## Leaf versus fine-root metabolites of meadow crane's-bill (Geranium pratense) in a grassland biodiversity experiment

Meadow crane's-bill is a tall perennial herb of hay meadows. Plants were harvested at peak biomass from plots of a grassland biodiversity experiment near Jena, Germany, where plots contain one to sixty sown species. Leaves and washed fine roots of the same individuals were extracted in aqueous methanol and analysed by reversed-phase LC-MS in positive mode, pooling all diversity levels. Names come from software prediction of MS/MS spectra and are tentative.

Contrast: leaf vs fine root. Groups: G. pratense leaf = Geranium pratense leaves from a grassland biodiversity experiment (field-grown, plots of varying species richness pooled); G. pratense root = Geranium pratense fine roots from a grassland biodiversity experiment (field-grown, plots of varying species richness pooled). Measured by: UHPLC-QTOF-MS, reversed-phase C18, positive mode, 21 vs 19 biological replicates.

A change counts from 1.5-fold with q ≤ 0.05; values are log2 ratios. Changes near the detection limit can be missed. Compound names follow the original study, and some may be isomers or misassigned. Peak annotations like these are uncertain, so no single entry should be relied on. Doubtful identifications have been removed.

Of 55 compounds compared, 10 were higher and 5 lower in “G. pratense leaf” than in “G. pratense root”.

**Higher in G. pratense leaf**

| molecule | log2 fold change | replicates agreeing |
| --- | --- | --- |
| Luteolin 7-glucoside | +5.3 | 19/19 |
| LPE 18:3 | +4.1 | 21/21 |
| LPC 18:3 | +4.0 | 21/21 |
| Roseoside | +3.1 | 20/21 |
| LPE 16:0 | +2.0 | 21/21 |
| LPE 18:2 | +1.7 | 21/21 |
| LPC 16:0 | +1.3 | 21/21 |
| Thr-Pro | +1.2 | 5/5 |
| Pantothenic acid | +1.1 | 20/21 |
| gamma-Glu-Val | +0.8 | 18/20 |

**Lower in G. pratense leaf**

| compound | log2 fold change | replicates agreeing |
| --- | --- | --- |
| Catechin | -4.4 | 21/21 |
| Oleanolic acid | -3.5 | 16/16 |
| 13-Oxo-9,11,15-octadecatrienoic acid | -1.9 | 18/18 |
| 13-HOTrE | -1.3 | 20/21 |
| Glutamine | -0.7 | 17/20 |

Luteolin 7-glucoside and linolenate lysolipids (LPE 18:3, LPC 18:3) are well above root levels in leaves. Catechin and oleanolic acid are higher in fine roots, as are the oxylipins 13-HOTrE and 13-oxo-octadecatrienoic acid.